## Androsterone sulfate

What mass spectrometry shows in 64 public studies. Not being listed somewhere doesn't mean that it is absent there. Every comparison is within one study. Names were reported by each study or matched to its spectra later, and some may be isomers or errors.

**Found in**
* blood plasma (Homo sapiens); 25 studies
* blood serum (Homo sapiens); 24 studies
* urine (Homo sapiens); 2 studies
* liver (Homo sapiens); 1 study
* carotid atherosclerotic plaque (Homo sapiens); 1 study
* colostrum (Homo sapiens); 1 study
* diabetic foot ulcer (Homo sapiens with Staphylococcus aureus); 1 study
* colon (Homo sapiens); 1 study
* synovial fluid (Homo sapiens); 1 study
* kidney (Homo sapiens); 1 study
* bronchial epithelial lining fluid (Homo sapiens); 1 study
* skin (Homo sapiens); 1 study
* meconium (Homo sapiens); 1 study
* feces (Homo sapiens); 1 study
* uterine fluid (Homo sapiens); 1 study
* follicular fluid (Homo sapiens); 1 study
* pancreas (Homo sapiens); 1 study
* blood serum (Mus musculus); 1 study
* fetal serum (Mus musculus); 1 study

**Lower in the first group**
* human blood plasma | hepatocellular carcinoma vs healthy donors | 1.7× (n=35)
* blood serum of men with prostate cancer | castration-resistant vs hormone-sensitive prostate cancer | 5.8× (n=6)
* surgically resected human kidney tissue from clear cell renal cell carcinoma patients | ccRCC tumour vs adjacent normal kidney | 2.4× (n=11)